## beta-Glucogallin

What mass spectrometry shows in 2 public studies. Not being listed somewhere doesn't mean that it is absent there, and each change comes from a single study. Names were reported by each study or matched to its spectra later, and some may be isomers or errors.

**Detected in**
• leaf (Populus deltoides) | 1 study
• phloem (Populus deltoides) | 1 study
• root (Prunus mume with Prunus persica) | 1 study
• root (Prunus mume) | 1 study

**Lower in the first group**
• root graft interface of Prunus mume 'Longyan' grafted plants | Prunus mume rootstock vs Prunus persica rootstock | 3.5-fold (n=6)